Bis(caffeoyl)spermidine

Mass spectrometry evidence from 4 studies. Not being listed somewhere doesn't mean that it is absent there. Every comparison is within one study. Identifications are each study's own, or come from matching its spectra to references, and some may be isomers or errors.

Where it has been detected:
• bud (Lycium barbarum); 1 study
• leaf (Nicotiana tabacum); 1 study
• root (Nicotiana tabacum); 1 study
• shoot (Solanum tuberosum); 1 study

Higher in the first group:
• chemical plus bio-organic fertilizer vs chemical fertilizer alone — roots of Nicotiana tabacum plants grown in rhizoboxes — 6.3-fold (n=3)
• chemical plus organic fertilizer vs chemical fertilizer alone — roots of Nicotiana tabacum plants grown in rhizoboxes — 4.6-fold (n=3)